Title: PE 36:4

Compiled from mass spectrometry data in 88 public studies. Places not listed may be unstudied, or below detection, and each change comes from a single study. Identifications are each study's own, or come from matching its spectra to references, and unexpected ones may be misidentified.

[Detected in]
- blood plasma (Homo sapiens) — 10 studies
- blood serum (Homo sapiens) — 9 studies
- blood serum (Mus musculus) — 5 studies
- liver (Mus musculus) — 4 studies
- feces (Mus musculus) — 3 studies
- heart (Mus musculus) — 3 studies
- root (Arabidopsis thaliana) — 2 studies
- milk (Bos taurus) — 2 studies
- colon contents (Mus musculus) — 2 studies
- brain (Mus musculus) — 2 studies
- jejunal mucosa (Anas platyrhynchos) — 1 study
- whole body (Anopheles coluzzii with Plasmodium falciparum) — 1 study
- shoot (Arabidopsis thaliana) — 1 study
- leaf (Arabidopsis thaliana) — 1 study
- leaf (Arabidopsis thaliana with Pseudomonas syringae) — 1 study
- seedling (Arabidopsis thaliana) — 1 study
- wing (Bombyx mori) — 1 study
- milk (Bos grunniens) — 1 study
- rumen fluid (Bos taurus) — 1 study
- milk (Bubalus bubalis) — 1 study
- young adult (Caenorhabditis elegans) — 1 study
- adult (Caenorhabditis elegans) — 1 study
- copepodite (Calanus helgolandicus with Calanus finmarchicus) — 1 study
- milk (Camelus bactrianus) — 1 study
- milk (Capra hircus) — 1 study
- seed (Chenopodium album) — 1 study
- seed (Chenopodium formosanum) — 1 study
- seed (Chenopodium quinoa) — 1 study
- milk (Equus asinus) — 1 study
- milk (Equus caballus) — 1 study
- fruit (Fragaria x ananassa) — 1 study
- larva (Heligmosomoides polygyrus) — 1 study
- peripheral blood mononuclear cells (Homo sapiens) — 1 study
- foreskin fibroblasts (Homo sapiens) — 1 study
- iPSC-derived neural cells (Homo sapiens) — 1 study
- skeletal muscle (Homo sapiens) — 1 study
- heart left ventricle (Homo sapiens) — 1 study
- neuroblastoma PDX-derived organoid cells (Homo sapiens) — 1 study
- skin fibroblasts (Homo sapiens) — 1 study
- urine (Homo sapiens) — 1 study
- breast milk (Homo sapiens) — 1 study
- corneal epithelial cells (Homo sapiens) — 1 study
- corneal epithelial cells (Homo sapiens with Panax notoginseng) — 1 study
- colorectal cancer organoids (Homo sapiens) — 1 study
- milk (Homo sapiens) — 1 study
- esophageal squamous cell carcinoma cells (Homo sapiens) — 1 study
- brain organoids (Homo sapiens) — 1 study
- OVCAR-8 cells (Homo sapiens) — 1 study
- corpus callosum (Homo sapiens) — 1 study
- promastigotes (Leishmania donovani) — 1 study
- colon (Macaca fascicularis) — 1 study
- leaf (Medicago sativa) — 1 study
- sperm (Mus musculus) — 1 study
- gastrocnemius muscle (Mus musculus) — 1 study
- blood plasma (Mus musculus) — 1 study
- C2C12 cells (Mus musculus) — 1 study
- colon contents (Mus musculus with Toxoplasma gondii) — 1 study
- kidney (Mus musculus) — 1 study
- inner ear (Mus musculus) — 1 study
- brown adipose tissue (Mus musculus) — 1 study
- cerebral cortex (Mus musculus) — 1 study
- alveolar macrophages (Mus musculus) — 1 study
- ovary (Mytilus edulis) — 1 study
- testis (Mytilus edulis) — 1 study
- milk (Ovis aries) — 1 study
- liver (Silurus meridionalis) — 1 study
- leaf (Solanum lycopersicum) — 1 study
- blood serum (Sus scrofa) — 1 study
- milk (Sus scrofa) — 1 study
- bloodstream form (Trypanosoma brucei) — 1 study
- flower (Vitex negundo) — 1 study
- stem (Vitex negundo) — 1 study
- leaf (Vitex negundo) — 1 study
- pasture forage (microbial community) — 1 study

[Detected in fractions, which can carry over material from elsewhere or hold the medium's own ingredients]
- BV-2 cells, culture medium (Mus musculus) — 1 study
- hepatocytes, lipid droplets (Mus musculus) — 1 study

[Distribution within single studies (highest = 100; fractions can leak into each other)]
- Vitex negundo: flower 100, stem 37, leaf 18

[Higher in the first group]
- human serum; chronic kidney disease vs healthy: 4.8× (n=9)
- cultured bloodstream-form Trypanosoma brucei Lister 427 cells; acoziborole-resistant vs wild type, both with acoziborole: 1.6× (n=4)
- human OVCAR-8 ovarian carcinoma cells; MBOAT7 sgRNA vs non-targeting sgRNA, both with MMD overexpression: 1.6× (n=3)
- natural mixed forage grasses from Qinghai alpine pasture; saline-alkali pasture vs non-saline pasture: 3.6× (n=6)
- roots of 14-day-old Arabidopsis thaliana seedlings grown in vitro; tunicamycin (100 ng/ml) vs DMSO, wild type: 1.8× (n=6)
- roots of 14-day-old Arabidopsis thaliana seedlings grown in vitro; tunicamycin (100 ng/ml) vs DMSO, ire1a ire1b double mutant: 2× (n=6)
- roots of 14-day-old Arabidopsis thaliana seedlings grown in vitro; tunicamycin (100 ng/ml) vs DMSO, IRE1A-complemented double mutant: 1.9× (n=6)
- shoots of 14-day-old Arabidopsis thaliana seedlings grown in vitro; tunicamycin (100 ng/ml) vs DMSO, ire1a ire1b double mutant: 1.6× (n=6)

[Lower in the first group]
- liver of male C57BL/6J mice; carbon tetrachloride-induced acute liver injury vs olive oil control: 1.5× (n=7)
- human OVCAR-8 ovarian carcinoma cells; MMD knockout (empty vector) vs non-targeting control: 1.5× (n=3)

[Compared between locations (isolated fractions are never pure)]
- Vitex negundo; flower vs stem: 2.6× higher (n=3)
- Vitex negundo; flower vs leaf: 5.4× higher (n=3)
- Mytilus edulis; ovary vs testis: 9× lower (n=43)